Metabolites in rumen fluid of sheep under moderate grazing with supplementary feeding (HILIC, negative mode)

Rumen fluid was taken from the ventral sac of sheep grazed at moderate stocking intensity and given supplementary feed. It was filtered through cheesecloth and snap-frozen, and small polar and lipid-like molecules were profiled by untargeted hydrophilic-interaction LC-MS in negative ion mode. Rumen fluid is a mixture of digesta, saliva and the products of a dense microbial community that ferments plant material and hydrogenates dietary fats.

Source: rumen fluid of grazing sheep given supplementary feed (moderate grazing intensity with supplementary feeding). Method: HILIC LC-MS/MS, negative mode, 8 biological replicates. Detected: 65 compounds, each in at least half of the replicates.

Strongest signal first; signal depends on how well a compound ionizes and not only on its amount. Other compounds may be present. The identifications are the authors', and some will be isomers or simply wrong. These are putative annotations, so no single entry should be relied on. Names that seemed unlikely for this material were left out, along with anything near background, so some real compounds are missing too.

Stearic acid; Phytanic acid; PE 16:0_18:2; Citric acid; Propionic acid; Succinic acid; Enterolactone; Phosphate; PE 16:0_16:1; PG 16:0_18:1; Nicotinic acid; 4-Hydroxybenzoic acid; Pyroglutamic acid; Uracil; Benzoic acid; Xanthine; Lactic acid; Hydrocinnamic acid; 4-Hydroxyphenylacetic acid; 3-(3-Hydroxyphenyl)propanoic acid; Heptanoic acid; Ketoleucine; Indolelactic acid; FA 16:1; Valine.
Alanine; Indole-3-acetic acid; Caprylic acid; Ribose; Deoxyinosine; Phenyllactic acid; 4-Hydroxyphenylpyruvic acid; N-Acetylalanine; Ala-Phe; 4-Hydroxycinnamic acid; Suberic acid; Vanillic acid; Hydroxyphenyllactic acid; Lumichrome; Thymine; 3-Methyl-2-oxobutanoic acid; Pyruvic acid; Deoxycholic acid; Hippuric acid; Quinic acid; p-Cresol sulfate; Malonic acid; Adenosine 2',3'-cyclic phosphate; Glutaric acid; Pimelic acid.
myo-Inositol; UMP; Ala-Val; Glucose 1-phosphate; Leu-Phe; Glyceric acid; 5-Hydroxyindoleacetic acid; Tyrosine; 6-Phosphogluconic acid; Leu-Val: found in 7 of 8; Phe-Val; N-Acetylmuramic acid; Cytidine 2',3'-cyclic phosphate; Pseudouridine: found in 6 of 8; Ser-Leu: found in 4 of 8.

Stearic acid, the saturated end product of microbial biohydrogenation of dietary unsaturated fatty acids, gives by far the strongest signal. Phytanic acid, which derives from the phytol side chain of chlorophyll, comes next. Fermentation acids such as propionic, succinic and lactic acid are detected, along with microbial aromatic metabolites including enterolactone, hydrocinnamic acid and 4-hydroxyphenylacetic acid.